# 2-Deoxyglucose versus untreated human UVW glioblastoma cells: negative-mode metabolites

UVW glioblastoma cells engineered with a noradrenaline transporter were treated with 2.5 mM 2-deoxyglucose for 24 h or left untreated. Hexokinase phosphorylates 2-deoxyglucose to 2-deoxyglucose 6-phosphate, which cannot be metabolised further and builds up inside the cell, inhibiting glycolysis. Sugar phosphates, organic acids and related compounds were measured by HILIC LC-MS in negative ion mode.

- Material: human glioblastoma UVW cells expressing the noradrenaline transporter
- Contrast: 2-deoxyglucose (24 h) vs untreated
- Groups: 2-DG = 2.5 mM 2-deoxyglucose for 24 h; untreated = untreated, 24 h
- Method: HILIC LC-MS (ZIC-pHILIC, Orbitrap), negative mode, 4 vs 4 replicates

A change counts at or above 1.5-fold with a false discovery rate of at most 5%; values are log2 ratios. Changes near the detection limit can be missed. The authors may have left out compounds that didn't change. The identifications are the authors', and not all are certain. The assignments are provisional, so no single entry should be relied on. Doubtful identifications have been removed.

Of 9 compounds compared, 2 were higher and 2 lower in “2-DG” than in “untreated”.

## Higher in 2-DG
Metabolite	Log2 ratio	Replicates agreeing
2-Deoxyglucose 6-phosphate	+8.5	4/4
Glucose	+5.7	4/4

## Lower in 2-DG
Molecule	Log2 ratio	Replicates agreeing
Malic acid	-1.9	4/4
Citric acid	-0.8	4/4

2-Deoxyglucose 6-phosphate rises enormously, as expected for the trapped phosphorylated drug. Its fold is inflated because the compound is near background in untreated cells. Intracellular glucose also rises strongly, while the TCA-cycle intermediates malate and citrate fall.